Title: Fecal metabolites in BALB/c mice after bone marrow transplant with or without T cells and SOCS3-loaded vesicles

BALB/c recipients received allogeneic bone marrow alone, bone marrow plus donor T cells, or bone marrow plus T cells with a single dose of engineered extracellular vesicles carrying SOCS3. Donor T cells cause acute graft-versus-host disease, in which they attack host tissues including the gut. SOCS3 is a negative regulator of cytokine signalling through the JAK-STAT pathway. Colonic feces were collected 14 days after transplantation for untargeted HILIC LC-MS/MS.

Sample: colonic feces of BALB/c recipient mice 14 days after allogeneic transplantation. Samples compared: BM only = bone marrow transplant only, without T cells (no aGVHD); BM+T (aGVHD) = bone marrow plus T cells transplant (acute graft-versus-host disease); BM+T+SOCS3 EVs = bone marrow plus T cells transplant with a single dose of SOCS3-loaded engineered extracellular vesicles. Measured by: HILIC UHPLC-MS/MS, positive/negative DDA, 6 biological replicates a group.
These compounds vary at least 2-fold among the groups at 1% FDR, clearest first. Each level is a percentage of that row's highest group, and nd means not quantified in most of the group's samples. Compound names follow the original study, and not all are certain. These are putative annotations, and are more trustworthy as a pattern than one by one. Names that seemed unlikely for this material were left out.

Metabolite	BM only	BM+T (aGVHD)	BM+T+SOCS3 EVs
Leu-Pro	6	100	49
Creatine	10	100	47
Tyramine	12	100	23
Phenethylamine	11	100	15
Deoxyadenosine	100	11	56
CAR 16:0	16	100	56
N-Acetylputrescine	14	100	32
CAR 18:0	23	100	77
Lys-Gly	29	100	62

Most of the compounds that vary peak in the T cell-transplanted group: long-chain acylcarnitines (CAR 16:0, CAR 18:0), creatine, and amines such as tyramine, phenethylamine and N-acetylputrescine. The vesicle-treated group sits in between for these. Deoxyadenosine runs the other way, highest after bone marrow alone and lowest with T cells; because gut graft-versus-host disease injures the epithelium and alters feeding and the microbiota, host, dietary and microbial sources may all contribute.